== Caffeic acid hexoside ==

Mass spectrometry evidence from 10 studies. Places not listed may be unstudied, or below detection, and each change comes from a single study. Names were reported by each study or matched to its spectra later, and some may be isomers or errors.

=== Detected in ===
  leaf (Chimonobambusa quadrangularis)	1 study
  pistil (Clematis)	1 study
  hypocotyl (Cucurbita moschata)	1 study
  leaf (Epimedium brevicornu)	1 study
  leaf (Epimedium brevicornu with Aspergillus cristatus)	1 study
  fruit (Fragaria x ananassa)	1 study
  leaf (Nicotiana tabacum)	1 study
  leaf (Plantago lanceolata)	1 study
  in vitro shoots (Populus nigra)	1 study
  leaf (Vitis vinifera)	1 study
  cane (Vitis vinifera)	1 study

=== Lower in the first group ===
  after vs before solid-state fermentation with Aspergillus cristatus, in Epimedium brevicornu leaf material for solid-state fermentation: 2.5-fold (n=3)